Metabolites in leaves of well-watered Bougainvillea spectabilis, negative-mode LC-MS

Two-year-old Bougainvillea 'Imperial Thai Delight' plants were grown in a greenhouse as the well-watered control of a drought study, with soil water content kept above 40%. Mature leaves from the middle of branches were collected over the weeks leading up to flower bud differentiation, frozen in liquid nitrogen and extracted with methanol-water. The extracts were profiled by reverse-phase liquid chromatography-mass spectrometry in negative ion mode.

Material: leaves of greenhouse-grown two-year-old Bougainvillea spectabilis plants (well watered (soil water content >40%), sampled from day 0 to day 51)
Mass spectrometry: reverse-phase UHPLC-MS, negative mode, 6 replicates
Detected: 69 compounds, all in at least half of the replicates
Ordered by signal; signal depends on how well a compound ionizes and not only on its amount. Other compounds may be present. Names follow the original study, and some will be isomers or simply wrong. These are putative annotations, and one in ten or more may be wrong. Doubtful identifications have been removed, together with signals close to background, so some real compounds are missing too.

1. FA 18:3;O
2. Malic acid
3. Isocitric acid
4. DGMG 18:3
5. Pheophorbide A
6. Citric acid
7. alpha-Dimorphecolic acid
8. Rutin
9. Isoquercitrin
10. 9,12,13-TriHOME
11. Trifolin
12. 1-O-Feruloylglucose
13. Uridine
14. Threonic acid
15. LPA 18:1
16. DGDG 18:3_18:3
17. 13-OxoODE
18. 2-Isopropylmalic acid
19. Pantothenic acid
20. Ferulic acid
21. Mannose
22. Isoleucine
23. MGMG 18:3
24. LPC 18:1
25. Citramalic acid
26. Adenine
27. LPC 18:2
28. 3-Isopropylmalic acid
29. Arabinose
30. LPC 16:0
31. LPE 18:2
32. 4-Hydroxybenzoic acid glucoside
33. Ser-Leu
34. Leu-Asp
35. LPE 18:1
36. Sucrose
37. Fumaric acid
38. Azelaic acid
39. Aspartic acid
40. Ile-Asp
41. Rhamnose
42. Thr-Ile
43. LPE 16:0
44. Dihydrophaseic acid
45. Inosine
46. Asn-Phe
47. Val-Leu
48. Asp-Ile
49. 6-Phosphogluconic acid
50. Ile-Glu
51. Epicatechin
52. Asn-Ile
53. Leu-Ser
54. 3-Methyl-2-oxovaleric acid
55. Asp-Phe
56. Glutamine
57. Ser-Phe
58. Leu-Leu
59. Asn-Val
60. LPE 18:3
61. Protocatechuic acid
62. Vanillic acid
63. Trehalose
64. Ala-Leu
65. Allantoin
66. Indole-3-acetic acid
67. Catechin
68. Syringic acid
69. Galactinol

Near the top are citric-acid-cycle acids (malic, isocitric and citric acid), chloroplast galactolipids such as DGMG 18:3 and DGDG 18:3_18:3, the chlorophyll breakdown product pheophorbide a, and flavonol glycosides including rutin, isoquercitrin and trifolin. Signal in negative mode depends on how well each compound ionizes, so the order reflects detectability as much as amount.